Small molecules in mature Bactrian camel milk (Camelus bactrianus) from Alxa by HILIC LC-MS, negative ion mode

Milk was collected from Alxa camels in Inner Mongolia, a Bactrian (two-humped) breed, at least two weeks after calving. Frozen samples were extracted with cold methanol, acetonitrile and water to keep the hydrophilic metabolites. The extracts were analysed by hydrophilic interaction chromatography and high-resolution mass spectrometry in negative ion mode.

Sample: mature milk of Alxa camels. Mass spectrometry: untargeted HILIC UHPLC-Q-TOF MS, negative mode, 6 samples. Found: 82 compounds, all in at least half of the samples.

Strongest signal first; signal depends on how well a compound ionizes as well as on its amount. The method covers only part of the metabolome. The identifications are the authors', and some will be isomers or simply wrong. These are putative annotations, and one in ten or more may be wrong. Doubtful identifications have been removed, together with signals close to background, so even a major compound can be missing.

1. Citric acid
2. Allantoin
3. Uridine
4. Hypoxanthine
5. Oleic acid
6. Palmitic acid
7. Malic acid
8. Inosine
9. Glycerophosphoethanolamine
10. Stearic acid
11. Ketoleucine
12. 2-Oxoglutaric acid
13. Glutamic acid
14. Palmitoleic acid
15. cis-Aconitic acid
16. Dehydroascorbic acid
17. 2-Hydroxyglutaric acid
18. Glycerol 3-phosphate
19. Xanthine
20. Isoleucine
21. PE 36:3
22. Kynurenic acid
23. Benzoic acid
24. PC 34:2
25. PC 36:3
26. 3'-Galactosyllactose
27. LPE 18:2
28. PI 38:4
29. PC 36:4
30. Disialyllactose
31. PE 36:4
32. UDP-glucuronic acid
33. Pentadecanoic acid
34. Valine
35. LPE 18:1
36. PC 34:3
37. PE 34:3
38. PI 36:2
39. N-Acetylneuraminic acid
40. Galactose
41. PE 34:2
42. N-Acetylglutamic acid
43. Phosphoethanolamine
44. PS 18:0_18:2
45. LPC 18:0
46. Hydroxyphenyllactic acid
47. PI 16:0_18:1
48. PE 36:2
49. PE 38:5
50. PC 32:2
51. Serine
52. PI 38:5
53. CMP-N-acetylneuraminic acid
54. PE P-16:0/20:4
55. LPE 16:0
56. CMP
57. 3-Hydroxybutyric acid
58. Arachidic acid
59. N2,N2-Dimethylguanosine
60. GMP
61. Hypotaurine
62. Ornithine
63. 2-Phosphoglyceric acid
64. FA 13:0
65. PE 34:1
66. Pyridoxal
67. 2-Hydroxybutyric acid
68. Proline
69. Deoxyinosine
70. CDP-ethanolamine
71. Dihydroxyacetone phosphate
72. PS 16:0_18:1
73. Cholesterol sulfate
74. Fucose
75. Azelaic acid
76. N-Acetylglucosamine
77. 3-Hydroxyoctanoic acid
78. Ascorbic acid
79. PS 18:0_20:4
80. Isobutyrylglycine
81. Pseudouridine
82. FA 24:1

Citric acid dominates the signal. Purine catabolites stand out, with hypoxanthine and inosine ranking high alongside allantoin, and xanthine is also detected. Uridine is also prominent.